== Rabbit plasma metabolites four weeks after Clonorchis sinensis infection versus mock-infected controls (positive ion mode) ==

Japanese White rabbits were infected orally with Clonorchis sinensis metacercariae or mock-treated with phosphate-buffered saline. Plasma taken from the ear vein was profiled by untargeted hydrophilic-interaction LC-MS in positive ion mode, and this page compares the groups at 28 days after infection. The liver fluke lives in the bile ducts, and chronic infection damages the biliary epithelium and liver.

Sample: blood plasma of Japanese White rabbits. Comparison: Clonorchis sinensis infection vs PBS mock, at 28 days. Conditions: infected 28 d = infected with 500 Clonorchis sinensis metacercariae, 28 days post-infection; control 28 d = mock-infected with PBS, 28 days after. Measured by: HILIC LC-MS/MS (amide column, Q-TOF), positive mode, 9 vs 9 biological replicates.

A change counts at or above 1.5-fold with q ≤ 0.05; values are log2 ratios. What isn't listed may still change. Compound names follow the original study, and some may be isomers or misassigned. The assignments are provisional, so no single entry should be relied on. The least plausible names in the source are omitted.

Of 67 compounds tested, 1 was higher and none lower in “infected 28 d” than in “control 28 d”.

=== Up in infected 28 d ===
  Glycodeoxycholic acid	+1.8, 9/9 agree

Glycodeoxycholic acid, a glycine-conjugated secondary bile acid, is higher in the infected rabbits. The identification comes from an untargeted spectral library match.